Metabolites in rectal contents of long-lived, low-yielding dairy cows (positive-ion LC-MS)

Rectal contents were collected by hand from long-lived dairy cows with persistently low milk yield and analysed by untargeted reverse-phase LC-MS in positive ion mode. Hindgut contents reflect residual feed, microbial fermentation and host secretions.

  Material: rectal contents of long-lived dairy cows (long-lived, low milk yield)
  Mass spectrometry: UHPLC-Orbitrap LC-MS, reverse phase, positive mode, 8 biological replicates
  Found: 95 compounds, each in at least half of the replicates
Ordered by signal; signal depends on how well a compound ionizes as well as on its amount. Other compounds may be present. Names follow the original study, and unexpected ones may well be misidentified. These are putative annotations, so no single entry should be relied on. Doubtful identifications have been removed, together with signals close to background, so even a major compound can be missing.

  LPC 18:2
  Guanine
  Urobilinogen
  LPC 16:0
  LPE 16:0
  Choline
  Tyrosine
  LPC 18:1
  Proline
  Leu-Pro
  Pantothenic acid
  Glutamic acid
  Spermidine
  Pipecolic acid
  N-Acetylcadaverine
  Phenethylamine
  5-Hydroxyindoleacetic acid
  Thymine
  LPE 18:1
  N-Acetylmuramic acid
  Xanthine
  Tryptophan
  Deoxyadenosine
  Sphinganine
  Cytosine
  Adenine
  Methionine
  Urocanic acid
  LPC 14:0
  Uracil
  Ile-Val
  Lumichrome
  Val-Pro
  Citrulline
  9,10-Dihydroxystearic acid
  7-Methylguanine
  Daidzein
  Picolinic acid
  Carnitine
  Arginine
  Val-Leu
  Biotin
  Enterolactone
  Nicotinic acid
  Tyr-Pro
  LPC 18:3
  Riboflavin
  Cadaverine
  Tyramine
  Gly-Leu
  Creatinine
  Phe-Pro
  Met-Pro
  Trigonelline
  Syringic acid
  Histamine
  Phenylacetylglycine
  CAR 3:0
  3-Hydroxyanthranilic acid
  Ala-Leu
  N1-Acetylspermidine
  Palmitoylethanolamide
  Pro-Hyp
  Glu-Ile
  Gln-Ile
  N-Acetylputrescine
  Putrescine
  Ile-Ala
  Tryptamine
  5,6-Dimethylbenzimidazole
  Glu-Phe
  Leu-Gly
  1-Methylguanosine
  LPC 16:1
  Glu-Leu
  Xanthurenic acid
  LPC 18:0
  Asp-Leu
  LPC 15:0
  CAR 4:0
  Gly-Phe
  Nicotinamide
  CAR 2:0
  gamma-Glu-Tyr
  gamma-Glu-Phe
  Glutamine
  CAR 16:0
  Kynurenine
  LPC 17:0
  Histidine
  GMP
  Ornithine
  Guanidoacetic acid
  Trimethylamine N-oxide
  Glu-Ser

Microbial products are prominent, including urobilinogen from bilirubin reduction, polyamines and their acetylated forms (spermidine, N-acetylcadaverine, cadaverine, putrescine), and N-acetylmuramic acid from bacterial cell walls. Many short proline-containing dipeptides reflect protein breakdown, and daidzein and enterolactone come from microbial conversion of plant compounds.